**Positive-mode metabolites in Proteus mirabilis cell pellets from tryptic soy broth cultures**

Proteus mirabilis is a Gram-negative uropathogen that hydrolyses urea and forms crystalline biofilms on urinary catheters. Cultures of strain ATCC 29906 in tryptic soy broth were incubated statically for 24 hours, untreated or with 15 mM succinic acid, and the washed cell pellets were extracted with methanol–water. Extracts were measured by reverse-phase liquid chromatography–mass spectrometry in positive ion mode, with both conditions pooled.

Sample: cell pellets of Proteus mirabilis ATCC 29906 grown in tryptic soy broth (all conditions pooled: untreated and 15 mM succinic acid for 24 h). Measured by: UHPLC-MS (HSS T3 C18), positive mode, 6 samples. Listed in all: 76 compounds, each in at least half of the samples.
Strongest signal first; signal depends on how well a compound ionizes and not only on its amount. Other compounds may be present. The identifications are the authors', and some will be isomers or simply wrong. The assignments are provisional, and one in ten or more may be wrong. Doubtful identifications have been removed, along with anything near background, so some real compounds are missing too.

Rank	Molecule
1	Hypoxanthine
2	Adenosine
3	N-Acetylputrescine
4	Betaine
5	GABA
6	Guanine
7	Gly-Val
8	Cyclo(Leu-Pro)
9	Asn-Pro
10	PE 16:0_16:1
11	Isoleucine
12	NAD+
13	4-Guanidinobutanoic acid
14	Phenylalanine
15	Adenine
16	Met-Asp
17	Phenethylamine
18	Methionine
19	Pantothenic acid
20	Cyclo(Ile-Pro)
21	Tyrosine
22	Ile-Pro
23	Spermidine
24	Leu-Pro
25	PE 16:1_18:1
26	Pro-Ile
27	Riboflavin
28	Indole-3-carboxaldehyde
29	Deoxyadenosine
30	Biotin
31	5'-Methylthioadenosine
32	Pyroglutamic acid
33	PE 14:0_16:1
34	Putrescine
35	Lysine
36	Ile-Glu
37	Tyr-Pro
38	Asp-Ile
39	GMP
40	Pro-Trp
41	Ile-Gly
42	Gly-Tyr
43	Pro-Gly
44	PE 33:1
45	Asp-Leu
46	Trp-Ala
47	Thiamine
48	Ser-Ile
49	Phe-Ala
50	PE 16:1_16:1
51	Gly-Phe
52	Histidine
53	Val-Phe
54	Indole-3-acetic acid
55	Leu-Tyr
56	Val-Ser
57	Uracil
58	Pro-Pro
59	Thymine
60	Phe-Gly
61	Ile-Trp
62	Cytosine
63	Leu-Gly
64	Ala-Pro
65	Indolelactic acid
66	Pro-Ala
67	Ser-Lys
68	Gly-Arg
69	Agmatine
70	Lys-Gly
71	Leu-Ala
72	Cadaverine
73	Leu-Leu
74	Ser-Val
75	Leu-Thr
76	Ile-Thr

Purine bases and nucleosides such as hypoxanthine, adenosine and guanine rank highest, together with the osmoprotectant betaine and GABA. Polyamine metabolism is well represented, including N-acetylputrescine, spermidine, putrescine, agmatine and cadaverine. Cyclic dipeptides such as cyclo(Leu-Pro) are known bacterial products, whereas many linear dipeptides may partly derive from the peptone-based medium.